## Coprostanol

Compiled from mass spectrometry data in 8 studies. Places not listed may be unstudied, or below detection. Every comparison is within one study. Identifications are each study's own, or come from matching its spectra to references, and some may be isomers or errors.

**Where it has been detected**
  feces (Homo sapiens): 3 studies
  feces (Mus musculus): 3 studies
  feces (Felis catus): 1 study
  cecal content (Rattus norvegicus): 1 study

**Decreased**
  feces of female C57BL/6J mice; antibiotic treatment vs untreated: quantified only in control (n=8)